# Metabolite levels in mung bean sour liquid over 24 h of fermentation, negative-mode LC-MS

Mung bean sour liquid is a traditional Chinese fermented food made from mung beans (Vigna radiata), in which a mixed community led by lactic acid bacteria such as Lactobacillus and Lactococcus acidifies the liquid. Independent batches from a traditional workshop were sampled at 1, 6, 12 and 24 h of fermentation at ambient temperature (5-10 °C), and metabolites were profiled by reversed-phase LC-MS in negative ion mode.

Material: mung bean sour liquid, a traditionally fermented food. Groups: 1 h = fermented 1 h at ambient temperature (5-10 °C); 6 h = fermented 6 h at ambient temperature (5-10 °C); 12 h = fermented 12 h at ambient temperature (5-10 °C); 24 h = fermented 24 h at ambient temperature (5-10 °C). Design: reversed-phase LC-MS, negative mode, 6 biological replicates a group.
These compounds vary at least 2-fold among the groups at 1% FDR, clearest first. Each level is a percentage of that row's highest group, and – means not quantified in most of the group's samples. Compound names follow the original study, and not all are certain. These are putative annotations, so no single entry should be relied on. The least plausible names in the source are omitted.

Xanthine — 1 h = 100, 6 h = 2, 12 h = <1, 24 h = <1
Malic acid — 1 h = 100, 6 h = 84, 12 h = 9, 24 h = 19
Stachyose — 1 h = 100, 6 h = 80, 12 h = 15, 24 h = 12
Tyr-Ile — 1 h = 6, 6 h = 8, 12 h = 15, 24 h = 100
Glucose 1-phosphate — 1 h = 100, 6 h = 59, 12 h = 23, 24 h = 16
Val-Ile — 1 h = 10, 6 h = 14, 12 h = 30, 24 h = 100
Thr-Ile — 1 h = 20, 6 h = 14, 12 h = 24, 24 h = 100
12,13-DiHOME — 1 h = 15, 6 h = 25, 12 h = 43, 24 h = 100
Gln-Ile — 1 h = 17, 6 h = 70, 12 h = 69, 24 h = 100
Gluconic acid — 1 h = 100, 6 h = 66, 12 h = 23, 24 h = 19
Tryptophan — 1 h = 100, 6 h = 75, 12 h = 27, 24 h = 20
9-HODE — 1 h = 14, 6 h = 50, 12 h = 76, 24 h = 100
Ile-Pro — 1 h = 27, 6 h = 18, 12 h = 40, 24 h = 100
Glu-Ala — 1 h = 18, 6 h = 64, 12 h = 88, 24 h = 100
gamma-Glu-Thr — 1 h = 22, 6 h = 25, 12 h = 59, 24 h = 100
Leu-Ala — 1 h = 21, 6 h = 26, 12 h = 34, 24 h = 100
Methionine sulfoxide — 1 h = 11, 6 h = 20, 12 h = 45, 24 h = 100
LPE 18:0 — 1 h = 27, 6 h = 52, 12 h = 84, 24 h = 100
UDP-N-acetylglucosamine — 1 h = 100, 6 h = 52, 12 h = 27, 24 h = 35
Ala-Ala — 1 h = 29, 6 h = 40, 12 h = 100, 24 h = 74
Ser-Leu — 1 h = 29, 6 h = 50, 12 h = 57, 24 h = 100
UDP-galactose — 1 h = 100, 6 h = 65, 12 h = 38, 24 h = 27
Ser-Val — 1 h = 34, 6 h = 45, 12 h = 100, 24 h = 92
LPE 18:2 — 1 h = 28, 6 h = 44, 12 h = 100, 24 h = 72
LPC 18:0 — 1 h = 33, 6 h = 55, 12 h = 98, 24 h = 100
Arginine — 1 h = 79, 6 h = 100, 12 h = 76, 24 h = 31
Galacturonic acid — 1 h = 86, 6 h = 100, 12 h = 42, 24 h = 46
LPA 18:2 — 1 h = 33, 6 h = 42, 12 h = 95, 24 h = 100
gamma-Glutamyl-S-methylcysteine — 1 h = 94, 6 h = 100, 12 h = 57, 24 h = 39
Homoglutathione — 1 h = 24, 6 h = 34, 12 h = 100, 24 h = 13

Sugars and sugar derivatives such as stachyose, glucose 1-phosphate, gluconic acid and the UDP-sugars are highest at 1 h and fall over time, as does malic acid, which fits consumption by fermenting microbes. Many short dipeptides, for example Tyr-Ile, Val-Ile and Thr-Ile, together with oxidised linoleic acid products such as 9-HODE and 12,13-DiHOME, peak at 24 h. Xanthine is almost entirely confined to the 1 h samples.